**Cer 18:1;O3/24:0;O**

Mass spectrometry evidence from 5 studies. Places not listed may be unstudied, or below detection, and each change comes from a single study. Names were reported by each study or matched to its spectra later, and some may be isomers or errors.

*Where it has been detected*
• root (Arabidopsis thaliana) — 2 studies
• seed (Arabidopsis thaliana) — 1 study
• seed (Chenopodium album) — 1 study
• seed (Chenopodium formosanum) — 1 study
• seed (Chenopodium quinoa) — 1 study
• phloem (Populus tremula) — 1 study

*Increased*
• ire1a ire1b double mutant vs wild type, both on tunicamycin — roots of 14-day-old Arabidopsis thaliana seedlings grown in vitro — 1.6x (n=6)